Headspace volatile compounds in Cabernet Sauvignon red wine fermented with the commercial yeast WLP740

Young Cabernet Sauvignon wines (Vitis vinifera) from the 2021 vintage in the San Vicente valley, Baja California, Mexico, were fermented in stainless steel tanks with commercial Saccharomyces cerevisiae strains. This page covers wine fermented with WLP740, a red wine yeast sold by White Labs. Volatile compounds were sampled from the headspace of salted wine with a solid-phase microextraction fiber and analysed by gas chromatography with electron-ionization time-of-flight mass spectrometry. Compounds were named by matching spectra and retention indices to libraries, so the names are putative.

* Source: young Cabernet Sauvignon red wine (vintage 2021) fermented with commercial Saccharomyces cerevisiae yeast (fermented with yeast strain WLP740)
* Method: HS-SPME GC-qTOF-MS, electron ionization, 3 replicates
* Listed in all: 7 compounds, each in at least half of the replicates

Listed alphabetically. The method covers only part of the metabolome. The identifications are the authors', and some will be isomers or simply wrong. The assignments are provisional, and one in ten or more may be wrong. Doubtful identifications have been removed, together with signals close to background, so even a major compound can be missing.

3-(Methylthio)-1-propanol; Ethyl 2-furoate; Ethyl 2-hydroxyhexanoate; Ethyl isopentyl succinate; gamma-Butyrolactone; Isoamyl isovalerate: found in 2 of 3; S-Methyl thioacetate: found in 2 of 3.

Most of the named compounds are typical yeast fermentation products. They include esters such as isoamyl isovalerate, ethyl isopentyl succinate and ethyl 2-hydroxyhexanoate, and sulfur volatiles such as 3-(methylthio)-1-propanol (methionol, which yeast forms from methionine) and S-methyl thioacetate. Because the compounds were captured from the headspace, the list favours volatile molecules and does not describe the wine's full chemical make-up.